**Metabolite changes in Changsha stinky tofu brine after 60 days of fermentation, negative-ion LC-MS**

Stinky tofu brine ferments for weeks, and its microbial community changes the composition of the liquor. That liquor later gives the tofu its smell. Brine fermented for 60 days is compared here with brine at day 0.

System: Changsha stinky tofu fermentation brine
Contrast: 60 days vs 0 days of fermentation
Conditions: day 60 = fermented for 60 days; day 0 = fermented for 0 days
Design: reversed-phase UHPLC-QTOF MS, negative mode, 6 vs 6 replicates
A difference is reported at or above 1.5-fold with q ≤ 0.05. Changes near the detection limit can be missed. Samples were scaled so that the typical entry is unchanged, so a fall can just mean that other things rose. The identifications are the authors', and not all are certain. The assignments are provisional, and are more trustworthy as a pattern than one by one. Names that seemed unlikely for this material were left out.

Of 54 compounds compared, 21 were higher and 21 lower in “day 60” than in “day 0”.

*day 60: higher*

| compound | fold change |
| --- | --- |
| Oleic acid | 97× |
| 10-Hydroxystearic acid | 38× |
| Myristic acid | 34× |
| Leu-Ile | 19× |
| Indole-3-acetic acid | 18× |
| Palmitic acid | 15× |
| 9,10,13-Trihydroxystearic acid | 15× |
| Caproic acid | 11× |
| Indole-3-carboxylic acid | 9.2× |
| Benzoic acid | 7.1× |
| Val-Leu | 5.8× |
| FA 18:2 | 5.1× |
| 9,10-DiHOME | 3.8× |
| Indole-3-carboxaldehyde | 3.2× |
| Indolelactic acid | 3× |
| Glutaric acid | 3× |
| N-Acetylglutamic acid | 3× |
| 4-Hydroxybenzoic acid | 2.9× |
| Inosine | 2.7× |
| 3-Hydroxybutyric acid | 1.9× |
| 2-Isopropylmalic acid | 1.6× |

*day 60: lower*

| compound | fold change |
| --- | --- |
| Trehalose | 230× |
| Citric acid | 180× |
| Daidzin | 69× |
| LPC 18:2 | 40× |
| cis-Aconitic acid | 38× |
| Pyroglutamic acid | 21× |
| Tryptophan | 11× |
| LPE 18:2 | 8.8× |
| Phenylalanine | 8.3× |
| Tyrosine | 8.1× |
| LPC 16:0 | 5.9× |
| LPC 18:3 | 4.9× |
| GMP | 3.8× |
| LPC 18:1 | 3.6× |
| LPE 16:0 | 3.5× |
| LPE 18:3 | 2.7× |
| Succinic acid | 2.4× |
| Xanthosine | 2.2× |
| 4-Hydroxycinnamic acid | 2.1× |
| Glycitein | 1.9× |
| Phenyllactic acid | 1.8× |

After two months, free fatty acids, led by oleic, 10-hydroxystearic and myristic acid, are among the strongest rises. Trehalose, citric acid, daidzin and lysophosphatidylcholine 18:2 are strongly reduced. Phenylalanine, tyrosine and tryptophan are each roughly 8- to 11-fold lower, and indole-3-acetic acid remains elevated.